**Carotenoids, chlorophylls and tocopherols in young Tocai Friulano grape berries from irrigated vines**

Whole berries of the white wine grape Tocai Friulano (Vitis vinifera) were sampled 27 days after flowering from field vines irrigated to avoid water stress. Lipid-soluble pigments and vitamin E forms were extracted and measured by liquid chromatography with diode-array (UV-visible) detection against calibration standards. At this stage the berry is small, hard and green, and it photosynthesises.

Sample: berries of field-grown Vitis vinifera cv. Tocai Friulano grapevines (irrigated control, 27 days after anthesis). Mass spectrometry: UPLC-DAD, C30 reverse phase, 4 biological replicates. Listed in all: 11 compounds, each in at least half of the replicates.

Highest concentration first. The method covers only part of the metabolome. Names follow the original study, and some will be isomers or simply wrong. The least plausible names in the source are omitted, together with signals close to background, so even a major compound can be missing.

- Chlorophyll b
- Violaxanthin
- gamma-Tocopherol
- Lutein
- beta-Carotene
- alpha-Tocopherol
- Neoxanthin
- Lutein 5,6-epoxide
- 9-cis-beta-Carotene
- Zeaxanthin
- Antheraxanthin

Chlorophyll b leads the list, followed by violaxanthin, gamma-tocopherol, lutein and beta-carotene; the pigments among them make up the light-harvesting and photoprotective set of green, photosynthesising tissue, while gamma-tocopherol is a lipid-soluble antioxidant. Gamma-tocopherol is more than twice as high as alpha-tocopherol. The xanthophyll-cycle pigments zeaxanthin and antheraxanthin are minor at this stage.